Title: Metabolites annotated in Streptomyces sp. HU2014 fermentation supernatant over a 15-day culture

Streptomyces sp. HU2014, a filamentous soil-type actinomycete, was grown in a liquid medium of dextrin, yeast extract and potassium nitrate at 25 °C with shaking. Cell-free supernatants were taken from the start of fermentation up to day 15 and profiled by hydrophilic-interaction LC-MS/MS. Because the list pools all time points, including the freshly inoculated medium, it covers both medium ingredients and compounds released or transformed by the bacterium.

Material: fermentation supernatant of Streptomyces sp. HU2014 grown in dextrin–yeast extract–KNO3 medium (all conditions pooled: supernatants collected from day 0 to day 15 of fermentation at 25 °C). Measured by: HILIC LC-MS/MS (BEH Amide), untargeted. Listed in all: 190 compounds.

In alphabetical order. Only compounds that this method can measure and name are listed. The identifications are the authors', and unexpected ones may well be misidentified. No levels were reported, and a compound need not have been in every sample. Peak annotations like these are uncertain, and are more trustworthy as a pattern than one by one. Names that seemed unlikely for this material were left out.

  1-Methyladenosine
  1-Methylguanosine
  1-Pyrroline-5-carboxylic acid
  15-Methylpalmitic acid
  16-Methylheptadecanoic acid
  2-Aminobutyric acid
  2-Hydroxy-3-methylbutyric acid
  2-Hydroxyglutaric acid
  2-Isopropylmalic acid
  2-Oxobutanoic acid
  2-Oxoglutaric acid
  3'-UMP
  3-Hydroxy-3-methylglutaric acid
  3-Hydroxybutyric acid
  3-Hydroxydecanoic acid
  3-Hydroxymyristic acid
  3-Methyl-2-oxovaleric acid
  3-Ureidopropionic acid
  4-Acetamidobutanoic acid
  4-Hydroxyphenylpyruvic acid
  5-Methyluridine
  Adenine
  Adenosine
  Ala-Ala
  Ala-Gly
  Ala-Leu
  Ala-Met
  Ala-Pro
  Ala-Trp
  Alanine
  AMP
  Arg-Met
  Arg-Phe
  Arg-Ser
  Arg-Val
  Asn-Arg
  Asn-Ile
  Asn-Lys
  Asn-Phe
  Asp-Leu
  Asp-Pro
  Asparagine
  Aspartic acid
  Benzoic acid
  beta-Alanine
  Betaine
  Biotin
  cAMP
  Carnitine
  Choline
  cis-Aconitic acid
  Citrulline
  Cyclo(Leu-Pro)
  Cystathionine
  Cytidine
  Deoxycytidine
  Deoxyguanosine
  Dihydroorotic acid
  Ectoine
  Fructose
  Fumaric acid
  GABA
  Galactose
  Gluconic acid
  Gluconolactone
  Glucosamine 6-phosphate
  Glucose
  Glucose 1-phosphate
  Glucose 6-phosphate
  Glutamic acid
  Glutamine
  Glyceric acid
  Glycerol 3-phosphate
  Glycerophosphocholine
  Glycine
  Glycolic acid
  GMP
  Guanosine
  Histidine
  Hypoxanthine
  Indole-3-acetic acid
  Indolelactic acid
  Isobutyric acid
  Isopentenyladenosine
  Lactic acid
  Lauric acid
  Leu-Arg
  Leu-Asp
  Leu-Ile
  Leu-Lys
  Leu-Phe
  Leu-Ser
  Leu-Thr
  Leu-Trp
  Leu-Val
  Leucine
  Lys-Asn
  Lys-Asp
  Lys-Gly
  Lys-His
  Lys-Met
  Lys-Phe
  Lys-Pro
  Lys-Ser
  Lys-Tyr
  Lys-Val
  Lysine
  Malic acid
  Maltopentaose
  Maltose
  Maltotetraose
  Maltotriose
  Mannose
  Met-Arg
  Methionine sulfoxide
  myo-Inositol
  Myristic acid
  N-Acetylarginine
  N-Acetylglutamic acid
  N-Acetylornithine
  N1-(alpha-D-Ribosyl)-5,6-dimethylbenzimidazole
  N6-Acetyllysine
  N6-Methyladenosine
  Nicotinamide
  O-Acetylserine
  Ornithine
  Orotic acid
  Pantothenic acid
  Phe-Ala
  Phe-Arg
  Phe-Asp
  Phe-Gly
  Phe-Met
  Phe-Phe
  Phe-Pro
  Phe-Trp
  Phenylacetic acid
  Phenylalanine
  Pro-Ala
  Pro-Arg
  Pro-Gln
  Pro-Gly
  Pro-His
  Pro-Lys
  Pro-Met
  Pro-Pro
  Pro-Ser
  Pro-Trp
  Proline
  Pseudouridine
  Pyridoxamine
  Pyridoxine
  Pyroglutamic acid
  Pyruvic acid
  Riboflavin
  Ribose
  S-Adenosylhomocysteine
  Saccharopine
  Sedoheptulose
  Ser-Arg
  Ser-Gly
  Ser-Phe
  Serine
  Shikimic acid
  Succinic acid
  Thiamine
  Thr-Ala
  Thr-Leu
  Thr-Lys
  Thr-Phe
  Thymine
  Trehalose
  Trp-Ala
  Trp-Val
  Tryptophan
  Tyr-Ala
  Tyr-Val
  Tyrosine
  UMP
  Uracil
  Uridine
  Val-Asp
  Val-Lys
  Val-Pro
  Val-Trp
  Val-Tyr
  Val-Val
  Valine
  Xanthine
  Xanthosine

Maltose, maltotriose, maltotetraose and maltopentaose fit the dextrin carbon source, and the many dipeptides, nucleosides and vitamins such as thiamine, riboflavin and pantothenic acid are typical of yeast extract. Branched-chain fatty acids like 15-methylpalmitic and 16-methylheptadecanoic acid are characteristic membrane lipids of streptomycetes. Ectoine, a compatible solute that many Streptomyces synthesize, and alpha-ribazole, a vitamin B12 precursor, are also annotated, though any single name from an untargeted screen should be treated as tentative.